Metabolites detected in leaves of uninoculated pea plants 21 days after planting

Pea plants (cultivar Finale) were grown in sterile soil-sand under phosphate limitation, without an arbuscular mycorrhizal fungus. At 21 days, when the first leaf with two pairs of leaflets had formed, the youngest fully developed leaf was pooled from several plants and frozen. Polar and lipophilic metabolites were extracted together, silylated and identified by GC-MS against spectral libraries.

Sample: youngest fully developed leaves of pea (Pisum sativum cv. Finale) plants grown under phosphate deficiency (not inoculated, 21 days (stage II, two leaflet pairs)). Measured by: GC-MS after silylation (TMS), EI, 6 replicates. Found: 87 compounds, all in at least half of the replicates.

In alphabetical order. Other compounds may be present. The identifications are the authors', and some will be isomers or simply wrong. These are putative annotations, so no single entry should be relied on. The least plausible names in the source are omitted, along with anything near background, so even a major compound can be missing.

2-Oxoglutaric acid
3-Hydroxypropionic acid
4-Hydroxycinnamic acid
Aconitic acid
Alanine
alpha-Tocopherol
AMP
Arabinonic acid
Arabinose
Arabitol
Ascorbic acid
Asparagine
Aspartic acid
beta-Alanine
beta-Sitosterol
Campesterol
Citric acid
Disaccharide
Erythritol
Erythronic acid
Ethanolamine
Fructose
Fumaric acid
GABA
Galactinol
Galactose
Glucose
Glutamic acid
Glutamine
Glyceric acid
Glycerol
Glycerol 2-phosphate
Glycerol 3-phosphate
Glycerophosphoglycerol
Glycine
Heptadecanoic acid
Hexacosanoic acid
Hexose
Histidine
Homoserine
Inositol 2-phosphate
Isoleucine
Lactic acid
Leucine
Linoleic acid
Linolenic acid
Lysine
Malic acid
Malonic acid
Maltose
Mannose
MG 16:0
myo-Inositol
N-Acetylglutamic acid
Neophytadiene
Nicotinic acid
Oleic acid
Palmitic acid
Pentose
Phenylalanine
Phosphate
Phosphoethanolamine
Phytol
Pipecolic acid
Proline
Putrescine
Quercetin
Rhamnose
Ribitol
Ribonic acid
Ribose
Serine
Stearic acid
Stigmasterol
Succinic acid
Sucrose
Threitol
Threonic acid
Threonic acid 1,4-lactone
Threonine
Trisaccharide
Tyrosine
Urea
Uridine
Valine
Xylitol
Xylose

The detected compounds include soluble sugars and sugar alcohols, the raffinose-family precursor galactinol, amino acids, organic acids of the TCA cycle, and lipophilic chloroplast and membrane constituents such as phytol, tocopherol and phytosterols. The list is not ranked by abundance. The six profiles are two technical repeats of each of three pooled biological samples.